Raphidocelis subcapitata metabolites after 24 h of 314 µg/L sertraline versus solvent control

Sertraline is a selective serotonin reuptake inhibitor antidepressant that is found in urban waters. In the green microalga Raphidocelis subcapitata it has been reported to cause chlorosis at concentrations close to those found in the environment. Algal cultures were exposed to 314 µg/L sertraline hydrochloride or to the 0.01% DMSO solvent alone for 24 h under constant light. Whole well contents were then profiled by untargeted LC-MS.

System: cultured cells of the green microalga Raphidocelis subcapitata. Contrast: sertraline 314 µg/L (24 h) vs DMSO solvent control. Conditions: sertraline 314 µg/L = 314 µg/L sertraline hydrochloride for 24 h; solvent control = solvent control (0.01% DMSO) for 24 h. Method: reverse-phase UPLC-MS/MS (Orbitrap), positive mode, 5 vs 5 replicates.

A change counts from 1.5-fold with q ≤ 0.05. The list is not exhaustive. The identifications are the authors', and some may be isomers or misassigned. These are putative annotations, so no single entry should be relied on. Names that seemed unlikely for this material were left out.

Of 15 compounds compared, none was higher and 1 lower in “sertraline 314 µg/L” than in “solvent control”.

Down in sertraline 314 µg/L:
compound	fold	q
gamma-Glu-Tyr	1.5x	0.0005

At this concentration few metabolites pass the test for a difference from the control. Among them is a modest fall in the dipeptide gamma-glutamyl-tyrosine.